Title: Wheat spikelets 12 h after deoxynivalenol or water treatment, near-isogenic line C4

Deoxynivalenol (DON) is a mycotoxin from Fusarium graminearum. It binds the eukaryotic ribosome to block translation and is a virulence factor in Fusarium head blight of wheat. Ten central spikelets of flowering ears of line C4 were treated with 1 mg of DON or with water, and the treated ear part was sampled 12 h later. C4 is a near-isogenic line, genetically close to the cultivar Remus, from a set that differs at the resistance loci Fhb1 and Qfhs.ifa-5A.

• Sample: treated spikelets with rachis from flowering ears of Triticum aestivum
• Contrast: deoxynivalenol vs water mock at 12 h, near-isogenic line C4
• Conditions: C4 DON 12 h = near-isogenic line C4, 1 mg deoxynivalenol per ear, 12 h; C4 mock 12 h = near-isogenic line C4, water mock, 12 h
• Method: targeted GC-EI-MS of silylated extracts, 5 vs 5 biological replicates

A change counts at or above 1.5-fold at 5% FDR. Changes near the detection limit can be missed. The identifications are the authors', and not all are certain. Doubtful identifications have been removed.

Of 45 compounds tested, 6 were higher and 1 lower in “C4 DON 12 h” than in “C4 mock 12 h”.

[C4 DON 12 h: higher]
{"Compound": "Lysine", "Fold": "3×", "Consistent replicates": "5/5", "q": "4e-05"}
{"Compound": "Isoleucine", "Fold": "2.7×", "Consistent replicates": "5/5", "q": "6e-06"}
{"Compound": "Tyrosine", "Fold": "2.1×", "Consistent replicates": "5/5", "q": 0.0004}
{"Compound": "Valine", "Fold": "1.9×", "Consistent replicates": "5/5", "q": 0.0004}
{"Compound": "Putrescine", "Fold": "1.8×", "Consistent replicates": "5/5", "q": 0.004}
{"Compound": "Phenylalanine", "Fold": "1.7×", "Consistent replicates": "5/5", "q": 0.005}

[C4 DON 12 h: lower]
{"Metabolite": "3-Phosphoglyceric acid", "Fold": "2.3×", "Consistent replicates": "5/5", "q": 0.0004}

Lysine, isoleucine, valine and the aromatic amino acids tyrosine and phenylalanine already rise at this early time, as does putrescine. 3-Phosphoglyceric acid, a glycolytic and Calvin cycle intermediate, is lower in treated ears.